Title: Cardiolipin and monolysocardiolipin species in human skin fibroblasts

Control human skin fibroblast lines were grown under standard conditions, and their lipids were extracted and profiled by reversed-phase liquid chromatography with negative-mode tandem mass spectrometry, targeting cardiolipins and monolysocardiolipins. Cardiolipin is a mitochondria-specific phospholipid with four fatty acyl chains. It sits mainly in the inner membrane and supports respiratory complexes and cristae shape. Monolysocardiolipins, which have lost one chain, are intermediates in the remodelling that gives cardiolipin its final acyl composition.

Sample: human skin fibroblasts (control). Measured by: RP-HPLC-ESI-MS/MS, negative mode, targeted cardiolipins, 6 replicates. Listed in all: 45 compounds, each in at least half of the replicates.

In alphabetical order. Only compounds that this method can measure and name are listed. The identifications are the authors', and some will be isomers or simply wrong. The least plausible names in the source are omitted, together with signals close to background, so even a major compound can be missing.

CL 64:2: detected in 5 of 6; CL 64:3: detected in 3 of 6; CL 66:2; CL 66:3; CL 66:4; CL 66:5; CL 68:2; CL 68:3.
CL 68:4; CL 68:5; CL 68:6; CL 68:7: detected in 3 of 6; CL 70:2; CL 70:3; CL 70:4; CL 70:5.
CL 70:6; CL 70:7; CL 70:8; CL 72:3; CL 72:4; CL 72:5; CL 72:6; CL 72:7.
CL 72:8; CL 72:9; CL 74:10; CL 74:5: detected in 4 of 6; CL 74:6: detected in 5 of 6; CL 74:7; CL 74:8; CL 74:9.
CL 76:10: detected in 4 of 6; CL 76:11; CL 76:12: detected in 3 of 6; CL 76:8: detected in 4 of 6; CL 76:9; MLCL 50:3: detected in 5 of 6; MLCL 52:2: detected in 3 of 6; MLCL 52:3: detected in 5 of 6.
MLCL 52:4; MLCL 54:3; MLCL 54:4: detected in 5 of 6; MLCL 54:5: detected in 4 of 6; MLCL 54:6: detected in 3 of 6.

The cardiolipins detected span 64 to 76 total acyl carbons and carry between 2 and 12 double bonds. The monolysocardiolipins, with three chains, fall between 50 and 54 carbons. Species are given as sum compositions, so each name can cover several combinations of individual fatty acyl chains.